## Metabolites detected in human serum from adults with hypertension, hyperlipidemia, both, or neither (HILIC, negative ion mode)

Fasting serum was collected from adults aged 40 and over in Yunnan, China. They were healthy controls or had hypertension, hyperlipidemia, or both, and none were taking lipid-lowering drugs. Polar metabolites were extracted with acetonitrile and methanol and profiled by hydrophilic interaction chromatography with Orbitrap mass spectrometry in negative ion mode. This list gives the compounds annotated across all samples together.

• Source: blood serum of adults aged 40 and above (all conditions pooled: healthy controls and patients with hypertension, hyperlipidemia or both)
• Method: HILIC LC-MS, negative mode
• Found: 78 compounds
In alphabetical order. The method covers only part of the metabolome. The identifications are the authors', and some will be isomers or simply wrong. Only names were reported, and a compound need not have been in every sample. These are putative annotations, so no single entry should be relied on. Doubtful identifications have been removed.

2-Hydroxy-3-methylbutyric acid; 2-Hydroxybutyric acid; 2-Hydroxyisocaproic acid; 3,7-Dimethyluric acid; 3-Hydroxy-3-methylglutaric acid; 3-Hydroxybutyric acid; 3-Hydroxydecanoic acid; 3-Hydroxyisovaleric acid; 3-Methoxy-4-hydroxyphenylglycol sulfate; 3-Methylxanthine; 4-Hydroxyproline; 5-Methyluridine; 9,10-DiHOME; Acetylglycine; Adenine; alpha-Linolenic acid; alpha-Tocopherol; Androsterone sulfate; Arachidonic acid; Azelaic acid; Caprylic acid; Cholic acid; Citrulline; CMPF; Creatinine; Deoxycholic acid.
Docosapentaenoic acid; FA 20:2; Fucose; gamma-CEHC; Glyceric acid; Glycolic acid; Guanosine; Heptadecanoic acid; Hexadecanedioic acid; Hippuric acid; Homocysteine; Hypoxanthine; Indole-3-acetic acid; Indole-3-carboxaldehyde; Indole-3-propionic acid; Indolelactic acid; Indoxyl sulfate; Inosine; Isoleucine; Kynurenine; Lactic acid; Lauric acid; Linoleic acid; Mannose; Methionine; myo-Inositol.
N-Acetylalanine; N-Acetylphenylalanine; N4-Acetylcytidine; Nonanoic acid; Ornithine; p-Cresol sulfate; Palmitoleic acid; Phenylacetylglutamine; Phenylalanine; Proline; Pseudouridine; Pyroglutamic acid; Pyruvic acid; Ribose; Serine; Stearic acid; Taurocholic acid; Tauroursodeoxycholic acid; Theophylline; Threonic acid; Tryptophan; Tyrosine; Uracil; Uridine; Valine; Xanthine.

Many of the names are products of gut microbes or of the microbe–host co-metabolism of aromatic amino acids, such as indoxyl sulfate, p-cresol sulfate, hippuric acid, phenylacetylglutamine and indole-3-propionic acid. Dietary compounds also appear, including caffeine breakdown products (theophylline, 3-methylxanthine, 3,7-dimethyluric acid) and the vitamin E metabolite gamma-CEHC. Primary, secondary and taurine-conjugated bile acids are all represented.